**Hexadecanedioic acid**

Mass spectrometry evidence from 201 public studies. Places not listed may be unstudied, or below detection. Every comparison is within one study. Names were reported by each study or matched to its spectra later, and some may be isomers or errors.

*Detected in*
• blood serum (Mus musculus)  35 studies
• blood serum (Homo sapiens)  32 studies
• blood plasma (Homo sapiens)  32 studies
• feces (Mus musculus)  14 studies
• feces (Homo sapiens)  12 studies
• blood serum (Rattus norvegicus)  11 studies
• liver (Mus musculus)  8 studies
• blood plasma (Mus musculus)  7 studies
• intestinal contents (Mus musculus)  3 studies
• cecal contents (Mus musculus)  3 studies
• blood serum (Sus scrofa)  3 studies
• feces (Bos taurus)  2 studies
• blood serum (Bos taurus)  2 studies
• head (Drosophila melanogaster)  2 studies
• blood plasma (Gallus gallus)  2 studies
• colon contents (Mus musculus)  2 studies
• grain (Oryza sativa)  2 studies
• blood serum (Ovis aries)  2 studies
• blood plasma (Rattus norvegicus)  2 studies
• feces (Rattus norvegicus)  2 studies
• blood plasma (Sus scrofa)  2 studies
• seed (Amaranthus caudatus)  1 study
• seed (Amaranthus cruentus)  1 study
• seed (Amaranthus hypochondriacus)  1 study
• blood plasma (Bos taurus)  1 study
• blood plasma (Canis lupus familiaris)  1 study
• skeletal muscle (Capra hircus)  1 study
• rumen fluid (Capra hircus)  1 study
• whole body (Drosophila melanogaster)  1 study
• feces (Felis catus)  1 study
• blood plasma (Gallus gallus with Mycoplasma synoviae)  1 study
• cecal contents (Gallus gallus)  1 study
• HEK293 cells (Homo sapiens)  1 study
• carotid atherosclerotic plaque (Homo sapiens)  1 study
• colostrum (Homo sapiens)  1 study
• patient-derived xenograft tumor (Homo sapiens with Mus musculus)  1 study
• breast tumor (Homo sapiens)  1 study
• HepaRG cells (Homo sapiens)  1 study
• follicular fluid (Homo sapiens)  1 study
• ISE6 cells (Ixodes scapularis with Rickettsia buchneri)  1 study
• colon (Macaca fascicularis)  1 study
• feces (Manis javanica with Manis pentadactyla)  1 study
• intestinal contents (Micropterus salmoides)  1 study
• blood serum (Moschus berezovskii)  1 study
• feces (Mus musculus with Chlamydia muridarum)  1 study
• colon (Mus musculus)  1 study
• hepatocellular carcinoma (Mus musculus)  1 study
• intestine (Mus musculus)  1 study
• subcutaneous adipose tissue (Mus musculus)  1 study
• epididymal white adipose tissue (Mus musculus)  1 study
• visceral white adipose tissue (Mus musculus)  1 study
• embryonic stem cells (Mus musculus)  1 study
• placenta (Mus musculus)  1 study
• fetal serum (Mus musculus)  1 study
• striatum (Mus musculus)  1 study
• brain (Mus musculus)  1 study
• feces (Panthera tigris altaica)  1 study
• cecal content (Rattus norvegicus)  1 study
• intestinal contents (Rattus norvegicus)  1 study
• feces (Sus scrofa)  1 study
• heart (Sus scrofa)  1 study
• supragingival dental plaque (microbial community with Homo sapiens)  1 study

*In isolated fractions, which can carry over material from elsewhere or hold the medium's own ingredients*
• duodenum, mucus (Camelus bactrianus)  1 study
• jejunum, mucus (Camelus bactrianus)  1 study
• ileum, mucus (Camelus bactrianus)  1 study
• HepaRG cells, culture medium (Homo sapiens)  1 study
• hepatocytes, culture medium (Homo sapiens)  1 study
• hepatocytes, culture medium (Rattus norvegicus)  1 study

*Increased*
• transplant recipients at acute GVHD onset vs healthy sibling donors — human EDTA blood plasma from adults in HLA-identical sibling stem cell transplant pairs — 1.5× (n=26)
• 30 days after discharge vs acute COVID-19 — blood plasma of patients with non-severe COVID-19 — 1.5× (n=40)
• total flavonoids of Rhizoma Drynariae (67.5 mg/kg/d) vs untreated, both ovariectomized — blood serum of female Sprague-Dawley rats — 2.2× (n=8)
• experimental NEC vs healthy control — blood serum of 13-day-old neonatal mice — 1.7× (n=4)
• high-fat diet vs standard diet, wild type — blood serum of adult male C57BL/6J mice — 1.6× (n=4)
• liver cirrhosis vs healthy — human blood serum — 3.2× (n=26)
• calorie restriction (fasted overnight) vs ad libitum feeding (not fasted) — blood serum of 87-week-old female C57BL/6J mice — 1.9× (n=8)
• type 2 diabetes vs healthy — human blood serum from fasting adults — 1.6× (n=20)
• high-fat diet vs control diet — intestinal contents of largemouth bass (Micropterus salmoides) — 1.8× (n=6)
• high-fat diet vs normal diet, both with vehicle — abdominal subcutaneous adipose tissue of C57BL/6J mice — 1.8× (n=6)

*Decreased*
• B. infantis YLGB-1496 low dose vs saline, both with experimental NEC — blood serum of 13-day-old neonatal mice — 1.6× (n=4)
• high humidity (28 days) vs standard humidity — serum of male Sprague-Dawley rats — 1.8× (n=6)
• ANIT-induced cholestasis vs vehicle control — feces of male Sprague-Dawley rats — 8.1× (n=6)
• alimentary small cell lymphoma vs healthy — feces of pet cats — 2× (n=11)
• antibiotic treatment vs untreated — feces of female C57BL/6J mice — 4.6× (n=8)
• black rice varieties vs brown rice varieties — mature unmilled grains of Asian rice (Oryza sativa) varieties — 1.9× (n=4)